== Guanidinoethyl sulfonate ==

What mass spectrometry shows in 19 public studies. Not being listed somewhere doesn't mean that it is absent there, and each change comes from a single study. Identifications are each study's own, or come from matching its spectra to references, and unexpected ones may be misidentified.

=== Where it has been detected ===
- blood serum (Mus musculus): 4 studies
- liver (Mus musculus): 3 studies
- gastrocnemius muscle (Mus musculus): 2 studies
- quadriceps muscle (Mus musculus): 2 studies
- brain (Mus musculus): 2 studies
- urine (Homo sapiens): 1 study
- glioblastoma xenograft (Homo sapiens with Mus musculus): 1 study
- lung (Mus musculus): 1 study
- lens (Mus musculus): 1 study
- lens fiber cells (Mus musculus): 1 study
- epididymal white adipose tissue (Mus musculus): 1 study
- skeletal muscle (Mus musculus): 1 study
- visceral white adipose tissue (Mus musculus): 1 study
- prostate (Mus musculus): 1 study
- placenta (Mus musculus): 1 study
- fetal serum (Mus musculus): 1 study
- striatum (Mus musculus): 1 study
- heart (Mus musculus): 1 study
- blood serum (Rattus norvegicus): 1 study

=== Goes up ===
- cigarette smoke vs filtered air, 3 months [lung of female ApoE-/- mice]: 1.5x (n=9)
- cigarette smoke vs filtered air, 6 months [lung of female ApoE-/- mice]: 2x (n=9)

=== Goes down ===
- postnatal day 56 vs postnatal day 21, vehicle-treated [mid-brain segment including basal ganglia of C57BL/6 mice]: 2.1x (n=6)
- smoking cessation after 3 months vs continued cigarette smoke, 6 months [lung of female ApoE-/- mice]: 1.8x (n=9)
- high-fat diet vs standard diet, NQO1 transgenic [visceral white adipose tissue of adult male C57BL/6J mice]: 2x (n=5)